== Total fatty acids in cryopreserved metastatic triple-negative breast cancer xenograft fragments on the chick chorioallantoic membrane: day 7 versus day 2 ==

Tumours from a metastatic triple-negative breast cancer patient-derived xenograft were grown in immunodeficient mice, cut into small fragments, frozen in serum with DMSO and later thawed and engrafted onto the chorioallantoic membrane of chick embryos. The membrane is richly vascularised, so engrafted tissue receives lipids carried from the yolk by the embryo's circulation. Engrafts were collected after 2 and 7 days, and their lipids were saponified so that all esterified and free fatty acids could be measured together as a fatty acid composition.

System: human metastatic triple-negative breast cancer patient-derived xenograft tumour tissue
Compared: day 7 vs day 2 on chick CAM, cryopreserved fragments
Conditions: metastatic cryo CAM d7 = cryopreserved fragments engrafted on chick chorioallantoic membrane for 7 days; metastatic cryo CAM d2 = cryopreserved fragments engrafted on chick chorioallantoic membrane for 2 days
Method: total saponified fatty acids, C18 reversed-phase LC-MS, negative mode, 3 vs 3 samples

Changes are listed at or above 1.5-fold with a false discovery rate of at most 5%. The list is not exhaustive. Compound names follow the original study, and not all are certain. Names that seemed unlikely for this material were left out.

Of 22 compounds compared, none was higher and 3 lower in “metastatic cryo CAM d7” than in “metastatic cryo CAM d2”.

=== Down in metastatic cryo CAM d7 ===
name,factor,consistent_replicates,q
FA 22:5,2.5x,3/3,0.008
FA 24:5,1.9x,3/3,0.05
FA 22:6,1.6x,3/3,0.05

All three fatty acids that fall are highly unsaturated very-long-chain species (22:5, 24:5 and 22:6), which are linked in the elongation and desaturation route that yields docosahexaenoic acid. Values are shares of total fatty acids in each sample, not absolute amounts, so a fall means a smaller fraction of the fatty acid pool. All replicates are separate chick embryos engrafted with fragments from a single patient-derived tumour line. Engrafted fragments contain mouse stroma and can be infiltrated by chick cells, so part of the signal may come from non-tumour tissue.